Serum metabolites in adults with pulmonary tuberculosis compared with healthy adults, positive-ion LC-MS

Serum from adults with newly diagnosed pulmonary tuberculosis was compared with serum from healthy volunteers using untargeted reversed-phase liquid chromatography and high-resolution mass spectrometry in positive-ion mode. Tuberculosis is a chronic lung infection by Mycobacterium tuberculosis that causes systemic inflammation and wasting. Metabolites were annotated by accurate-mass database matching with fragment-spectrum support.

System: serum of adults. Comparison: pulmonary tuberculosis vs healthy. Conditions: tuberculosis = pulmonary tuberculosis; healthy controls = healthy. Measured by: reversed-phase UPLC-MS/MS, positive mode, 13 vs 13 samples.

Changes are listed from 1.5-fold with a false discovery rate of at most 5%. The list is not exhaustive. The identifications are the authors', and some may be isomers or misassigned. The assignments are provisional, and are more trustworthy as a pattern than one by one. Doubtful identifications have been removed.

Of 88 compounds compared, none was higher and 1 lower in “tuberculosis” than in “healthy controls”.

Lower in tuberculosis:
molecule	fold	replicates agreeing
Xanthine	2×	12/13

Xanthine, an intermediate of purine breakdown formed from hypoxanthine by xanthine oxidase on the way to uric acid, is lower in patients with tuberculosis. The patients and the healthy volunteers were recruited separately, so differences in diet, medication or hospital care may contribute alongside the infection itself.